# Chronic unpredictable mild stress and the mouse hippocampal metabolome in negative-mode LC-MS

For four weeks, male C57BL/6J mice were individually housed and exposed to rotating mild stressors, including restraint, food or water deprivation, wet bedding, cage tilting and cold swims. They were given oral saline each day. They were compared with unstressed mice. Hippocampi were collected the day after behavioural testing and profiled by untargeted LC-MS in negative ion mode.

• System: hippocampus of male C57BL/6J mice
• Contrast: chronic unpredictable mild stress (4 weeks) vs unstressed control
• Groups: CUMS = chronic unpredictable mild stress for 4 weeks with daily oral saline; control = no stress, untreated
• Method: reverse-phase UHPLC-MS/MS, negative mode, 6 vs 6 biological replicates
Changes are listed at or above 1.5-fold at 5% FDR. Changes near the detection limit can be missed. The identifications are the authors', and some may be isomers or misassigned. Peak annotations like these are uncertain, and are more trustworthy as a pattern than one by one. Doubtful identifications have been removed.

Of 91 compounds compared, 11 were higher and 12 lower in “CUMS” than in “control”.

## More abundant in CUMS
molecule	fold
Arachidic acid	2.9x
LPE 18:2	2.4x
LPC 14:0	2.2x
Xanthosine	2.2x
Stearic acid	2x
AMP	2x
LPE 20:3	1.9x
LPC 18:2	1.7x
Adrenic acid	1.7x
Uric acid	1.7x
LPE 18:1	1.6x

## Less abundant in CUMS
compound	fold
GDP	3.3x
Uridine	2.2x
UDP-N-acetylgalactosamine	2.2x
N-Acetylaspartic acid	2.1x
5-Hydroxyindoleacetic acid	2x
Thymidine	1.9x
Xanthine	1.7x
Malic acid	1.7x
CMP	1.7x
2-Hydroxyglutaric acid	1.7x
Deoxyguanosine	1.6x
N-Acetylglutamic acid	1.6x

N-acetylaspartate, a neuronal marker, and 5-hydroxyindoleacetic acid, the main breakdown product of serotonin, are both about twofold lower after stress. Several nucleosides and nucleotides (uridine, thymidine, deoxyguanosine, CMP, GDP) are also lower, while saturated free fatty acids and some lysophospholipids are higher. The stressed mice also differ from controls in single housing, daily gavage and intermittent food and water deprivation, so not every difference need come from psychological stress.